Phenolic compounds in Concord and Isabel Precoce grape berries (Vitis labrusca) from two Brazilian regions, with and without methyl jasmonate spraying

Whole berries were sampled at technical maturity from Concord and Isabel Precoce vines in two Brazilian regions: Bento Gonçalves in the south and Caldas in the southeast. Vines were sprayed with 10 mM methyl jasmonate or with water three times at veraison and once about two weeks before harvest. Methyl jasmonate is a volatile derivative of the plant hormone jasmonic acid and is used as an elicitor of defence-related secondary metabolism, including the phenylpropanoid pathway that makes stilbenes, flavonoids and anthocyanins. Freeze-dried berries were extracted in methanol, chloroform and water, and the polar phase was analysed by reverse-phase UPLC-QTOF mass spectrometry.

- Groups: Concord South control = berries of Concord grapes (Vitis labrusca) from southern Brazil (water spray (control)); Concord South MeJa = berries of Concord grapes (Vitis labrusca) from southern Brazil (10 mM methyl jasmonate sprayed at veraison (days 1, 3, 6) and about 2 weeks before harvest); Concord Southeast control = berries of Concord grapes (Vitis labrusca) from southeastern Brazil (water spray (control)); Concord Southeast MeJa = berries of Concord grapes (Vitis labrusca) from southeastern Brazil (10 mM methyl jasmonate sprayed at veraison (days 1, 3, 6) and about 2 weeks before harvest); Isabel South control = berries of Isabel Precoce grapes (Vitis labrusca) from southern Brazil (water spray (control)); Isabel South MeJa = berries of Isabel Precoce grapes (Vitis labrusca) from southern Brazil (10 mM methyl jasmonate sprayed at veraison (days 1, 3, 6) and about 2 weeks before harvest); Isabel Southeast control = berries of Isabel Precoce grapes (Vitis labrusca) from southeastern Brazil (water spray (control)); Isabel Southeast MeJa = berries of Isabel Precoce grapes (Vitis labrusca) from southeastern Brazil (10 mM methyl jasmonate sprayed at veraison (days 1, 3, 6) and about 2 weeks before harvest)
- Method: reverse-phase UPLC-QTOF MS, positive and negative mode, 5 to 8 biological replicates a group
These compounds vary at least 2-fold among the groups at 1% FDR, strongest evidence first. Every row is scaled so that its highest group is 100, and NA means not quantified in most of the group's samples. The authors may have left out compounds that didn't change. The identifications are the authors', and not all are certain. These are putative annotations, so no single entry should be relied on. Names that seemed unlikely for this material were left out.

metabolite	Concord South control	Concord South MeJa	Concord Southeast control	Concord Southeast MeJa	Isabel South control	Isabel South MeJa	Isabel Southeast control	Isabel Southeast MeJa
cis-Resveratrol	<1	<1	<1	<1	39	39	56	100
cis-Piceid	11	14	81	100	1	3	<1	2
Gallocatechin	37	45	81	100	2	3	6	18
Kaempferol 3-glucuronide	4	6	2	2	100	65	83	51
Epigallocatechin	21	26	77	100	4	3	12	37
Delphinidin 3-glucoside	53	57	96	100	9	9	16	22
Cyanidin 3-glucoside	53	66	80	100	10	9	14	20
Procyanidin B2	57	52	77	100	14	13	38	52
Malvidin 3-glucoside	11	11	22	23	64	51	82	100
Procyanidin B4	37	35	63	94	16	16	61	100
Procyanidin B3	24	27	47	62	15	20	57	100
Myricetin 3-glucoside	44	52	94	100	23	24	37	52
Catechin	13	13	27	39	26	13	80	100
Procyanidin B1	54	56	75	100	26	29	61	87
trans-Piceid	8	12	18	42	100	60	30	54
Fertaric acid	99	100	98	94	21	20	33	24
Peonidin 3-glucoside	29	34	49	57	79	75	88	100
Petunidin 3-glucoside	53	55	95	100	41	36	64	92
Epicatechin	49	54	77	100	34	34	63	84
Ellagic acid	34	28	39	37	99	89	100	78
Gallic acid	54	57	100	90	15	29	49	69
trans-Caftaric acid	68	76	91	100	59	46	65	86

Cultivar separates the compounds more sharply than spraying does. cis-Piceid, gallocatechin, epigallocatechin, fertaric acid and the delphinidin and cyanidin 3-glucosides are highest in Concord, while cis-resveratrol, kaempferol 3-glucuronide, malvidin 3-glucoside and ellagic acid are highest in Isabel Precoce. In each cultivar and region, the treated and control vines stood in separate single blocks, and the vineyards differed in age and training system between regions, so block and site effects may add to the differences between groups.